N-Acetylalanine

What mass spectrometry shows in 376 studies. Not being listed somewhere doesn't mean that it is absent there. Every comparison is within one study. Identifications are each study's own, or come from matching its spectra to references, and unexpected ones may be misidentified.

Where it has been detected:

- feces (Mus musculus)  33 studies
- blood serum (Mus musculus)  30 studies
- blood plasma (Homo sapiens)  29 studies
- blood serum (Homo sapiens)  26 studies
- feces (Homo sapiens)  19 studies
- liver (Mus musculus)  15 studies
- cecal contents (Mus musculus)  9 studies
- brain (Mus musculus)  8 studies
- blood serum (Rattus norvegicus)  7 studies
- urine (Homo sapiens)  6 studies
- blood plasma (Mus musculus)  6 studies
- colon contents (Mus musculus)  6 studies
- rumen fluid (Bos taurus)  4 studies
- cecal contents (Gallus gallus)  4 studies
- colon (Mus musculus)  4 studies
- intestinal contents (Mus musculus)  4 studies
- liver (Rattus norvegicus)  4 studies
- saliva (Homo sapiens)  3 studies
- cerebrospinal fluid (Homo sapiens)  3 studies
- cerebral cortex (Mus musculus)  3 studies
- hippocampus (Mus musculus)  3 studies
- gastrocnemius muscle (Mus musculus)  3 studies
- blood serum (Sus scrofa)  3 studies
- rumen fluid (Capra hircus)  2 studies
- liver (Eleutheronema tetradactylum)  2 studies
- blood serum (Gallus gallus)  2 studies
- HEK293 cells (Homo sapiens)  2 studies
- MDA-MB-231 cells (Homo sapiens)  2 studies
- AGS cells (Homo sapiens)  2 studies
- breast milk (Homo sapiens)  2 studies
- intestinal contents (Larimichthys crocea)  2 studies
- lung (Mus musculus)  2 studies
- heart (Mus musculus)  2 studies
- quadriceps muscle (Mus musculus)  2 studies
- grain (Oryza sativa)  2 studies
- rumen fluid (Ovis aries)  2 studies
- cecal contents (Rattus norvegicus)  2 studies
- blood plasma (Sus scrofa)  2 studies
- intestinal contents (Acrossocheilus fasciatus)  1 study
- salivary gland (Aedes aegypti)  1 study
- seed (Amaranthus caudatus)  1 study
- seed (Amaranthus cruentus)  1 study
- seed (Amaranthus hypochondriacus)  1 study
- mycelium (Aspergillus fumigatus)  1 study
- fruiting body (Auricularia heimuer)  1 study
- coelomic fluid (Azumapecten farreri)  1 study
- taproot (Beta vulgaris)  1 study
- brain (Bombus terrestris)  1 study
- liver (Bos grunniens)  1 study
- rumen fluid (Bos grunniens)  1 study
- blood plasma (Bos taurus)  1 study
- blood serum (Bos taurus)  1 study
- feces (Bos taurus)  1 study
- milk (Bos taurus)  1 study
- ovary (Canis lupus familiaris)  1 study
- rectal contents (Capra hircus)  1 study
- ovary (Capra hircus)  1 study
- cultured cells (Comamonas testosteroni)  1 study
- CHO cells (Cricetulus griseus)  1 study
- intestinal contents (Cyprinus carpio)  1 study
- whole body (Drosophila melanogaster)  1 study
- head (Drosophila melanogaster)  1 study
- brain (Eleutheronema tetradactylum)  1 study
- biofilm (Enterococcus faecalis)  1 study
- epidermis (Epinephelus fuscoguttatus x Epinephelus lanceolatus)  1 study
- blood serum (Felis catus)  1 study
- feces (Felis catus)  1 study
- lung (Gallus gallus)  1 study
- lung (Gallus gallus with Avian orthoavulavirus 1)  1 study
- blood plasma (Gallus gallus)  1 study
- blood plasma (Gallus gallus with Mycoplasma synoviae)  1 study
- intestinal contents (Gallus gallus)  1 study
- breast muscle (Gallus gallus)  1 study
- liver (Gallus gallus)  1 study
- tuber (Gastrodia elata with Heyndrickxia coagulans)  1 study
- fermented soybean (Glycine max)  1 study
- liver (Homo sapiens)  1 study
- T47D cells (Homo sapiens)  1 study
- HCCLM3 cells (Homo sapiens)  1 study
- HAP1 cells (Homo sapiens)  1 study
- colorectal tumor (Homo sapiens)  1 study
- vagina (Homo sapiens)  1 study
- H1792 cells (Homo sapiens)  1 study
- bronchoalveolar lavage fluid (Homo sapiens)  1 study
- colostrum (Homo sapiens)  1 study
- U2OS cells (Homo sapiens)  1 study
- dried blood spot (Homo sapiens)  1 study
- THLE-2 cells (Homo sapiens)  1 study
- left atrial appendage (Homo sapiens)  1 study
- synovial fluid (Homo sapiens)  1 study
- skin fibroblasts (Homo sapiens)  1 study
- tear fluid (Homo sapiens)  1 study
- pluripotent stem cells (Homo sapiens)  1 study
- definitive endoderm (Homo sapiens)  1 study
- vitreous humor (Homo sapiens)  1 study
- Hep3B cells (Homo sapiens)  1 study
- A2780/DDP cells (Homo sapiens)  1 study
- bronchial epithelial lining fluid (Homo sapiens)  1 study
- nasal lavage fluid (Homo sapiens)  1 study
- sputum (Homo sapiens)  1 study
- Ramos cells (Homo sapiens)  1 study
- colorectal cancer organoids (Homo sapiens)  1 study
- B cells (Homo sapiens with Human gammaherpesvirus 4)  1 study
- PC-3M cells (Homo sapiens)  1 study
- skin (Homo sapiens)  1 study
- patient-derived xenograft tumor (Homo sapiens with Mus musculus)  1 study
- meconium (Homo sapiens)  1 study
- leukocytes (Homo sapiens)  1 study
- cerebrospinal fluid (Homo sapiens with Trypanosoma brucei)  1 study
- blood plasma (Homo sapiens with Trypanosoma brucei)  1 study
- SCC13 cells (Homo sapiens)  1 study
- semen (Homo sapiens)  1 study
- MCF-7 cells (Homo sapiens)  1 study
- activated T cells (Homo sapiens)  1 study
- glioblastoma xenograft (Homo sapiens with Mus musculus)  1 study
- nasal mucus (Homo sapiens)  1 study
- H9 embryonic stem cells (Homo sapiens)  1 study
- regulatory T cells (Homo sapiens)  1 study
- ascending aorta (Homo sapiens)  1 study
- follicular fluid (Homo sapiens)  1 study
- THP-1 cells (Homo sapiens)  1 study
- pancreas (Homo sapiens)  1 study
- Panc 10.05 cells (Homo sapiens)  1 study
- ISE6 cells (Ixodes scapularis)  1 study
- ISE6 cells (Ixodes scapularis with Anaplasma phagocytophilum)  1 study
- ISE6 cells (Ixodes scapularis with Borrelia burgdorferi)  1 study
- ISE6 cells (Ixodes scapularis with Rickettsia buchneri)  1 study
- hemolymph plasma (Litopenaeus vannamei with Vibrio parahaemolyticus)  1 study
- anterior insular cortex (Macaca fascicularis)  1 study
- parietal cortex (Macaca fascicularis)  1 study
- primary visual cortex (Macaca fascicularis)  1 study
- seed (Medicago truncatula)  1 study
- bone marrow-derived dendritic cells (Mus musculus)  1 study
- duodenal contents (Mus musculus)  1 study
- jejunal contents (Mus musculus)  1 study
- ileal contents (Mus musculus)  1 study
- feces (Mus musculus with Romboutsia ilealis)  1 study
- enthesis interstitial fluid (Mus musculus)  1 study
- oral squamous cell carcinoma (Mus musculus)  1 study
- femur (Mus musculus)  1 study
- heart left ventricle (Mus musculus)  1 study
- hepatocellular carcinoma (Mus musculus)  1 study
- BV-2 cells (Mus musculus)  1 study
- frontal lobe (Mus musculus)  1 study
- MSIE cells (Mus musculus)  1 study
- subcutaneous adipose tissue (Mus musculus)  1 study
- colonic contents (Mus musculus)  1 study
- brown adipocytes (Mus musculus)  1 study
- intestinal contents (Mus musculus with Escherichia coli)  1 study
- stomach (Mus musculus)  1 study
- kidney (Mus musculus)  1 study
- NIH-3T3 cells (Mus musculus)  1 study
- small intestinal content (Mus musculus)  1 study
- lens (Mus musculus)  1 study
- epididymal white adipose tissue (Mus musculus)  1 study
- skeletal muscle (Mus musculus)  1 study
- visceral white adipose tissue (Mus musculus)  1 study
- urine (Mus musculus)  1 study
- embryonic stem cells (Mus musculus)  1 study
- prostate (Mus musculus)  1 study
- placenta (Mus musculus)  1 study
- fetal serum (Mus musculus)  1 study
- embryonic fibroblasts (Mus musculus)  1 study
- mIMCD-3 cells (Mus musculus)  1 study
- bone marrow-derived macrophages (Mus musculus)  1 study
- striatum (Mus musculus)  1 study
- articular cartilage (Mus musculus)  1 study
- bone marrow stromal cells (Mus musculus)  1 study
- bone marrow monocytes (Mus musculus)  1 study
- blood plasma (Oryctolagus cuniculus)  1 study
- longissimus dorsi muscle (Ovis aries)  1 study
- feces (Ovis aries)  1 study
- feces (Panthera tigris altaica)  1 study
- mycelium (Penicillium italicum)  1 study
- colon (Rattus norvegicus)  1 study
- esophagus (Rattus norvegicus)  1 study
- feces (Rattus norvegicus)  1 study
- kidney (Rattus norvegicus)  1 study
- urine (Rattus norvegicus)  1 study
- blood plasma (Rattus norvegicus)  1 study
- CTX TNA2 cells (Rattus norvegicus)  1 study
- NRK-49F cells (Rattus norvegicus)  1 study
- cultured cells (Saccharomyces cerevisiae)  1 study
- liver (Silurus meridionalis)  1 study
- intestinal contents (Siniperca chuatsi)  1 study
- cultured cells (Streptomyces virginiae)  1 study
- feces (Sus scrofa)  1 study
- cervix (Sus scrofa)  1 study
- endometrium (Sus scrofa)  1 study
- colon contents (Sus scrofa)  1 study
- heart (Sus scrofa)  1 study
- ileum (Sus scrofa)  1 study
- feces (Taeniopygia guttata)  1 study
- mycelium (Verticillium dahliae)  1 study
- leaf (Vitis vinifera)  1 study
- fermented mung bean sour liquid (microbial community with Vigna radiata)  1 study
- compost (microbial community with Agaricus bisporus)  1 study
- fermented soybean (microbial community with Glycine max)  1 study
- supragingival dental plaque (microbial community with Homo sapiens)  1 study
- hindgut (microbial community with Bombus terrestris)  1 study

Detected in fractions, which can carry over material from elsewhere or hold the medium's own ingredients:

- duodenum, mucus (Camelus bactrianus)  1 study
- jejunum, mucus (Camelus bactrianus)  1 study
- ileum, mucus (Camelus bactrianus)  1 study
- cultured cells, culture medium (Enterococcus faecalis)  1 study
- cultured cells, culture medium (Enterococcus faecium)  1 study
- culture medium (Escherichia coli)  1 study
- PANC-1 cells, culture medium (Homo sapiens)  1 study
- Ect1/E6E7 cells, culture medium (Homo sapiens)  1 study
- Ect1/E6E7 cells, culture medium (Homo sapiens with Gardnerella vaginalis)  1 study
- Ect1/E6E7 cells, culture medium (Homo sapiens with Lactobacillus crispatus)  1 study
- End1/E6E7 cells, culture medium (Homo sapiens)  1 study
- End1/E6E7 cells, culture medium (Homo sapiens with Gardnerella vaginalis)  1 study
- End1/E6E7 cells, culture medium (Homo sapiens with Lactobacillus crispatus)  1 study
- VK2/E6E7 cells, culture medium (Homo sapiens)  1 study
- VK2/E6E7 cells, culture medium (Homo sapiens with Gardnerella vaginalis)  1 study
- VK2/E6E7 cells, culture medium (Homo sapiens with Lactobacillus crispatus)  1 study
- gastric cancer organoids, culture medium (Homo sapiens)  1 study
- Caco-2 cells, culture medium (Homo sapiens)  1 study
- cultured cells, culture medium (Klebsiella aerogenes)  1 study
- cultured cells, culture medium (Limosilactobacillus fermentum)  1 study
- cultured cells, culture medium (Morganella morganii)  1 study
- MSIE cells, culture medium (Mus musculus)  1 study
- cultured cells, culture medium (Proteus mirabilis)  1 study
- cultured cells, culture medium (Providencia stuartii)  1 study
- cultured cells, culture medium (Pseudarthrobacter oxydans)  1 study
- cultured cells, culture medium (Rhizopus microsporus)  1 study
- cultured cells, culture medium (Saccharomyces cerevisiae)  1 study
- cultured cells, culture medium (Sphingomonas montis)  1 study
- cultured cells, culture medium (Staphylococcus aureus)  1 study
- synthetic bacterial community culture, culture medium (microbial community)  1 study
- gut microbiome culture, culture medium (microbial community)  1 study

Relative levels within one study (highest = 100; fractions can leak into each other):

- Camelus bactrianus: ileum mucus 100, jejunum mucus 89, duodenum mucus 10

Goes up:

- 18-month-old vs 2-month-old [knee articular cartilage of wild-type male mice]: 2x (n=6)
- Jiawei Shoutai pill vs water, both in mifepristone-induced implantation dysfunction [blood plasma of pregnant Sprague-Dawley rats with mifepristone-induced embryo implantation dysfunction]: 2x (n=6)
- chronic kidney disease vs healthy [human serum]: 2.7x (n=9)
- embryonic day 19.5 vs 15.5 [brain of mouse embryos in late gestation]: 1.6x (n=6)
- 14 Gy abdominal irradiation (3.5 days) vs sham irradiation [colon tissue of male C57BL/6J mice]: 2.3x (n=6)
- cefoperazone in drinking water vs clean water [feces of mice]: 4.5x (n=5)
- podophyllotoxin vs control [colonic feces of Sprague-Dawley rats]: 2.8x (n=7)
- antibiotic treatment vs untreated [feces of female C57BL/6J mice]: 16x (n=8)
- black rice varieties vs brown rice varieties [mature unmilled grains of Asian rice (Oryza sativa) varieties]: 1.6x (n=4)
- red rice varieties vs brown rice varieties [mature unmilled grains of Asian rice (Oryza sativa) varieties]: 1.6x (n=4)
- podophyllotoxin (20 mg/kg/day) vs control [kidney of Sprague-Dawley rats]: 3.6x (n=7)
- cigarette smoke vs filtered air, 6 months [lung of female ApoE-/- mice]: 1.8x (n=9)
- yogurt (fermented) vs non-fermented milk [lyophilized dairy products made from cow's milk]: 5.7x (n=5)
- Hi-MYC vs wild type, both on control diet [dorsolateral prostate lobes of 24-week-old FVB mice]: 1.7x (n=6)
- Hi-MYC vs wild type, both on high-fat diet [dorsolateral prostate lobes of 24-week-old FVB mice]: 1.7x (n=6)
- chronic venous ulcer edge vs unwounded skin [skin biopsies from the lower leg of older human adults]: 1.5x (n=9)
- 40 d storage at 12 °C vs at harvest [taproots of greenhouse-grown sugarbeet (Beta vulgaris) plants]: 2.7x (n=6)
- storage at 12 °C vs 5 °C, both for 40 d [taproots of greenhouse-grown sugarbeet (Beta vulgaris) plants]: 1.6x (n=6)
- ultra-processed diet vs unprocessed diet (2 weeks each, crossover) [urine (spot and 24-h) of adults in an inpatient feeding trial]: 1.7x (n=20)
- TCDD 10 µg/kg vs sesame oil vehicle (every 4 days, day 26) [urine of female C57BL/6 mice]: 2.1x (n=5)
- TCDD 30 µg/kg vs sesame oil vehicle (every 4 days, day 26) [urine of female C57BL/6 mice]: 3x (n=4)

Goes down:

- bacterial colonization vs germ-free, at 9 weeks [feces of gnotobiotic C57BL/6J mice]: 5.8x (n=4)
- bacteria plus yeast colonization vs germ-free, at 9 weeks [feces of gnotobiotic C57BL/6J mice]: 7.5x (n=4)
- bacteria plus yeasts vs yeasts alone, at 4 weeks [feces of gnotobiotic C57BL/6J mice]: 8.7x (n=3)
- oligomycin (1 µM overnight) vs untreated, wild type [human Ramos Burkitt lymphoma cells]: 1.6x (n=4)
- oligomycin (1 µM overnight) vs untreated, BCR knockout [human Ramos Burkitt lymphoma cells]: 1.8x (n=4)
- BCR knockout vs wild type, both with oligomycin (1 µM overnight) [human Ramos Burkitt lymphoma cells]: 1.7x (n=4)

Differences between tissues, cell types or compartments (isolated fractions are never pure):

- ileal vs duodenal Peyer's patches [Camelus bactrianus mucus]: 8.2x higher (n=6)
- jejunal vs duodenal Peyer's patches [Camelus bactrianus mucus]: 7.7x higher (n=6)